Title: Acidic metabolites and fatty acids in MRSA/CRE biofilm-infected diabetic foot ulcer tissue from non-healing patients

Ulcer tissue was collected at debridement from diabetic foot ulcers carrying biofilm infections with methicillin-resistant Staphylococcus aureus and carbapenem-resistant Enterobacteriaceae. The ulcers in this group remained unhealed three months later. Metabolites were extracted with aqueous methanol and profiled by untargeted liquid chromatography–mass spectrometry.

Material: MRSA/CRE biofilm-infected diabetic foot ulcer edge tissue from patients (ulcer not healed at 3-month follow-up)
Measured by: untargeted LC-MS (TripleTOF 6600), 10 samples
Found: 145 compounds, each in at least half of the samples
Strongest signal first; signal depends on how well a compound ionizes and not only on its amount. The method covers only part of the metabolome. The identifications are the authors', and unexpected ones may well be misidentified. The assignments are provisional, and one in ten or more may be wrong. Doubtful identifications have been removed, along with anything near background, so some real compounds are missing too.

1. FA 20:4
2. 12-HHTrE
3. 6-Phosphogluconic acid
4. Phenylalanine
5. FA 20:3
6. Inosine
7. Tryptophan
8. LPC 18:2
9. 12,13-DiHOME
10. Stearic acid
11. Mannose 6-phosphate
12. Gluconic acid
13. AMP
14. Leu-Val
15. Glutamic acid
16. FA 22:6
17. PE 18:0_18:2
18. Taurine
19. Fructose 6-phosphate
20. UDP
21. Phosphate
22. Myristic acid
23. Lactic acid
24. UDP-glucose
25. Azelaic acid
26. gamma-Linolenic acid
27. UDP-N-acetylglucosamine
28. Trp-Ser
29. dGMP
30. CAR 16:0
31. Citric acid
32. UDP-galactose
33. Phe-Ile
34. FA 16:1
35. CAR 18:2
36. LPE 16:1
37. Uridine
38. 3-Hydroxyisovaleric acid
39. 2-Oxoadipic acid
40. N-Acetylneuraminic acid
41. EPA
42. Adrenic acid
43. Aspartic acid
44. Xanthosine
45. Glycocholic acid
46. Fructose 1,6-bisphosphate
47. Suberic acid
48. Glutamine
49. ADP
50. Glycochenodeoxycholic acid
51. ADP-ribose
52. Leu-Ala
53. Ala-Tyr
54. Deoxyuridine
55. Asp-Leu
56. Arg-Asn
57. LPI 18:1
58. PC 16:0_18:0
59. Sedoheptulose 7-phosphate
60. CDP-ethanolamine
61. MG 16:0
62. Indoxyl sulfate
63. Ile-Thr
64. 3-Phosphoglyceric acid
65. Heptadecanoic acid
66. Phenyllactic acid
67. Thymine
68. Isoleucine
69. 3-Aminoisobutyric acid
70. Allantoin
71. Pantothenic acid
72. Tyr-Trp
73. Pyruvic acid
74. Inositol 1-phosphate
75. Lauric acid
76. 13-OxoODE
77. LPS 18:1
78. Tyr-Glu
79. LPA 16:0
80. Succinic acid
81. 9,10-DiHOME
82. Phenylacetylglutamine
83. Pseudouridine
84. Ascorbic acid
85. Asp-Phe
86. dAMP
87. SM 18:1;O2/16:0
88. Hydroxyphenyllactic acid
89. Ile-Phe
90. Phosphoenolpyruvic acid
91. 2'-Deoxyinosine
92. Dihydroxyacetone phosphate
93. Citrulline
94. Histidine
95. 2-Hydroxy-3-methylbutyric acid
96. Glutathione disulfide
97. Ribulose 5-phosphate
98. Tyr-Pro
99. Asp-Val
100. PG 16:0_18:1
101. Glutaric acid
102. Uracil
103. Deoxycytidine
104. 7-Ketocholesterol
105. Leu-Trp
106. NMN
107. Thiamine pyrophosphate
108. Pro-Phe
109. Phosphoethanolamine
110. S-Lactoylglutathione
111. Indolelactic acid
112. FAD
113. Palmitic acid
114. CMP-N-acetylneuraminic acid
115. Phe-Pro
116. Glucose 6-phosphate
117. Ala-Trp
118. Ribose 5-phosphate
119. 5-Hydroxyindoleacetic acid
120. Asn-Ser
121. Asn-Val
122. Val-Trp
123. Isovaleric acid
124. Val-Gly
125. Isocitric acid
126. Androstenedione
127. Phe-Tyr
128. LPS 18:0
129. Valine
130. Cholesterol sulfate
131. Biotin
132. N-Acetylaspartic acid
133. Hippuric acid
134. Androsterone sulfate
135. Pentadecanoic acid
136. Trp-Ala
137. FA 22:5
138. Serine
139. Dehydroepiandrosterone sulfate
140. Kynurenine
141. Trp-Gln
142. gamma-Glu-Glu
143. FMN
144. Bilirubin
145. Glycerol

Free arachidonic acid (FA 20:4) stands far above every other feature, and its cyclooxygenase-pathway by-product 12-HHTrE comes next, pointing to active eicosanoid metabolism in the wound. Sugar phosphates from glycolysis and the pentose phosphate pathway, nucleotide sugars and other free fatty acids, including EPA, are also detected. The tissue contains blood and bacteria, and signal strength in an untargeted survey reflects ionization as well as amount.